Title: Polar metabolites of the fetal mouse liver at embryonic day 15.5

Livers were dissected from mouse embryos at embryonic day 15.5 and extracted with chloroform–methanol for untargeted reverse-phase LC-MS in positive ion mode. At this stage the fetal liver is the main site of blood cell formation as well as a developing metabolic organ.

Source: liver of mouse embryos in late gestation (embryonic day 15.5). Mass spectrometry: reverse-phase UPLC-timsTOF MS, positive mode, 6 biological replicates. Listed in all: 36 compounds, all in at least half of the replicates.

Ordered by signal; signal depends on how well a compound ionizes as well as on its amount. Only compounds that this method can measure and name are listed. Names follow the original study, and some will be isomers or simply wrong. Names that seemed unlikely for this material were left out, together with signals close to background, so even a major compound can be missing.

  Glutathione
  Hypoxanthine
  Pantothenic acid
  Phenylalanine
  Leucine
  Adenosine
  Tyrosine
  Tryptophan
  Carnitine
  Isoleucine
  AMP
  Spermidine
  Inosine
  CAR 3:0
  Glutathione disulfide
  Spermine
  Thymine
  Proline
  Choline
  gamma-Glu-Leu
  5'-Methylthioadenosine
  Guanosine
  Bilirubin
  GMP
  Lysine
  Uracil
  gamma-Glu-Met
  Kynurenine
  Arginine
  gamma-Glu-Tyr
  Glutamine
  Cytidine
  1-Methylguanosine
  Riboflavin
  Creatinine
  Indolelactic acid

Glutathione, the main cellular antioxidant, made in every cell and in large amounts by the liver, tops the list, with its oxidized form also detected. Bilirubin, the haem breakdown product, appears here, consistent with the red cell turnover under way in the fetal liver.